**Allothreonine**

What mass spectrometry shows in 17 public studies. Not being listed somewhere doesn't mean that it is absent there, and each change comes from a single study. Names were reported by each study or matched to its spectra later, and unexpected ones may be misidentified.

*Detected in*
  blood plasma (Homo sapiens) [4 studies]
  urine (Homo sapiens) [3 studies]
  feces (Homo sapiens) [3 studies]
  blood serum (Mus musculus) [2 studies]
  cecal contents (Mus musculus) [2 studies]
  feces (Felis catus) [1 study]
  breast milk (Homo sapiens) [1 study]
  glioblastoma xenograft (Homo sapiens with Mus musculus) [1 study]
  gastrocnemius muscle (Mus musculus) [1 study]
  blood plasma (Mus musculus) [1 study]
  striatum (Mus musculus) [1 study]
  liver (Mus musculus) [1 study]
  feces (Mus musculus) [1 study]